**Liver lipid-related metabolites in severe hepatic steatosis versus healthy liver in laying hens (Gallus gallus)**

Within a flock of 90-week-old Rhode Island Red hens, birds whose livers had lipid droplets over more than half the tissue area are compared with birds with almost fat-free livers. Severe steatosis in layers can progress to fatty liver syndrome. Less polar metabolites were measured by targeted reversed-phase LC-MS/MS.

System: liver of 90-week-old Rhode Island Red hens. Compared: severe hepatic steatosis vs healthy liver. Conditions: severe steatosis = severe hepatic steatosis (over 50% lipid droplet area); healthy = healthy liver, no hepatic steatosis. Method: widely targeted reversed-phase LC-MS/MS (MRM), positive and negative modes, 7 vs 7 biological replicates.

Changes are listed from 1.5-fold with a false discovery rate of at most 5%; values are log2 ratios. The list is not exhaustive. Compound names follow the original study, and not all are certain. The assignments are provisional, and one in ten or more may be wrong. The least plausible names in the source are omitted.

Of 67 compounds tested, 4 were higher and 3 lower in “severe steatosis” than in “healthy”.

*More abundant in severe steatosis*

| Metabolite | Log2 ratio | Same direction in |
| --- | --- | --- |
| 15-HETE | +1.8 | 7/7 |
| Myristic acid | +1.5 | 7/7 |
| FA 16:1 | +0.8 | 7/7 |
| 2-Hydroxyglutaric acid | +0.7 | 7/7 |

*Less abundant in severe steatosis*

| Compound | Log2 ratio | Same direction in |
| --- | --- | --- |
| CAR 4:0 | -3.7 | 7/7 |
| LPE 18:0 | -1.6 | 7/7 |
| LPC O-16:0 | -0.9 | 7/7 |

Butyrylcarnitine (CAR 4:0) is much lower in severely fatty livers, and LPE 18:0 and LPC O-16:0 are also reduced. Myristic acid, palmitoleic acid (FA 16:1) and 15-HETE are higher. Some decreases may partly reflect the larger lipid content per gram of steatotic tissue.